Methylmalonylcarnitine

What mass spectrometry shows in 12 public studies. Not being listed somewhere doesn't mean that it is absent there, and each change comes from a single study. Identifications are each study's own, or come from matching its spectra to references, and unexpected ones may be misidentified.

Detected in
* blood plasma (Homo sapiens) — 2 studies
* urine (Homo sapiens) — 2 studies
* feces (Homo sapiens) — 2 studies
* liver (Mus musculus) — 2 studies
* perilymph (Cavia porcellus) — 1 study
* saliva (Homo sapiens) — 1 study
* blood serum (Homo sapiens) — 1 study
* hepatocellular carcinoma (Mus musculus) — 1 study
* heart (Mus musculus) — 1 study

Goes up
* inflammatory bowel disease vs healthy controls, in human feces: 4.2× (n=43)